# Mouse kidney lipids across age and ischaemia-reperfusion injury, positive-ion LC-MS/MS

Kidneys from young (8-week-old) and aged (12-month-old) male C57BL/6J mice were collected either without surgery or 45 days after 45-minute clamping of one renal pedicle. Aged kidneys form tertiary lymphoid tissues after this injury. Cholesteryl esters are made from cholesterol and fatty acids by sterol O-acyltransferase (SOAT). Lipids were measured by reverse-phase LC-MS/MS in positive ion mode.

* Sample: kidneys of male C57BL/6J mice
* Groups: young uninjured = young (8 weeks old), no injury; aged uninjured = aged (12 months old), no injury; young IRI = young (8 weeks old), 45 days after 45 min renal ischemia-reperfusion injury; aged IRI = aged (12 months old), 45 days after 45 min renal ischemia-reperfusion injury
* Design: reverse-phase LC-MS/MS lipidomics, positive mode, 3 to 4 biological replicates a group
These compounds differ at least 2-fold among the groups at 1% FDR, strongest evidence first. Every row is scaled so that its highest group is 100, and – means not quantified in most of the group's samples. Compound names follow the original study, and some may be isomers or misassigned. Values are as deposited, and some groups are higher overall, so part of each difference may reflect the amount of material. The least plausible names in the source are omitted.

CE 20:2: young uninjured = 7, aged uninjured = 7, young IRI = 51, aged IRI = 100; CE 22:4: young uninjured = 8, aged uninjured = 10, young IRI = 89, aged IRI = 100; PE 16:0_20:5: young uninjured = 100, aged uninjured = 90, young IRI = 34, aged IRI = 20; SHexCer 18:1;O2/22:0;O: young uninjured = 100, aged uninjured = 82, young IRI = 46, aged IRI = 15; DG 16:0_22:6: young uninjured = 100, aged uninjured = 92, young IRI = 56, aged IRI = 26; PE 18:2_22:6: young uninjured = 100, aged uninjured = 85, young IRI = 62, aged IRI = 25; LPC 22:6: young uninjured = 100, aged uninjured = 100, young IRI = 63, aged IRI = 23; DG 18:0_22:6: young uninjured = 80, aged uninjured = 100, young IRI = 67, aged IRI = 27; LPE 22:6: young uninjured = 98, aged uninjured = 100, young IRI = 54, aged IRI = 25; CE 22:6: young uninjured = 21, aged uninjured = 22, young IRI = 31, aged IRI = 100; CAR 20:4: young uninjured = 100, aged uninjured = 100, young IRI = 40, aged IRI = 29; LPC 22:5: young uninjured = 100, aged uninjured = 93, young IRI = 72, aged IRI = 31; DG 18:2_20:4: young uninjured = 100, aged uninjured = 83, young IRI = 60, aged IRI = 32; LPE 18:1: young uninjured = 100, aged uninjured = 78, young IRI = 59, aged IRI = 29; PC 40:6: young uninjured = 95, aged uninjured = 100, young IRI = 39, aged IRI = 30; CE 18:0: young uninjured = 22, aged uninjured = 22, young IRI = 75, aged IRI = 100; DG 18:1_22:6: young uninjured = 100, aged uninjured = 75, young IRI = 42, aged IRI = 31; LPC 20:5: young uninjured = 98, aged uninjured = 100, young IRI = 47, aged IRI = 30; PC 40:5: young uninjured = 89, aged uninjured = 100, young IRI = 35, aged IRI = 31; CE 20:3: young uninjured = 30, aged uninjured = 49, young IRI = 53, aged IRI = 100; TG 16:0_16:0_22:6: young uninjured = 100, aged uninjured = 76, young IRI = 44, aged IRI = 32; CE 20:5: young uninjured = 36, aged uninjured = 67, young IRI = 37, aged IRI = 100; CE 20:4: young uninjured = 35, aged uninjured = 66, young IRI = 56, aged IRI = 100; CE 16:0: young uninjured = 36, aged uninjured = 48, young IRI = 50, aged IRI = 100; PC 14:0_16:0: young uninjured = 46, aged uninjured = 50, young IRI = 56, aged IRI = 100.

Cholesteryl esters form the main group rising with injury. CE 20:2 and CE 22:4 also climb in young injured kidneys, while species such as CE 22:6 rise mainly in aged injured kidneys. Other lipids with 22:6 or 20:5 chains, including DG, LPC, LPE and PE species, fall with injury, usually more in aged kidneys.